# TG 55:5

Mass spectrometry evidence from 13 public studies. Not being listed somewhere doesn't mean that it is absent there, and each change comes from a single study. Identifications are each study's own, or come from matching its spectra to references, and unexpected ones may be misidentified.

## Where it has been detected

• blood plasma (Homo sapiens) — 3 studies
• young adult (Caenorhabditis elegans) — 1 study
• adult (Caenorhabditis elegans) — 1 study
• peripheral blood mononuclear cells (Homo sapiens) — 1 study
• Huh7 cells (Homo sapiens) — 1 study
• heart left ventricle (Homo sapiens) — 1 study
• breast milk (Homo sapiens) — 1 study
• esophageal squamous cell carcinoma cells (Homo sapiens) — 1 study
• blood serum (Homo sapiens) — 1 study
• monocyte-derived macrophages (Homo sapiens with Mycobacterium tuberculosis) — 1 study
• ovary (Mytilus edulis) — 1 study
• testis (Mytilus edulis) — 1 study

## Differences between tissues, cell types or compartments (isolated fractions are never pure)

• Mytilus edulis | ovary vs testis | 4× higher (n=43)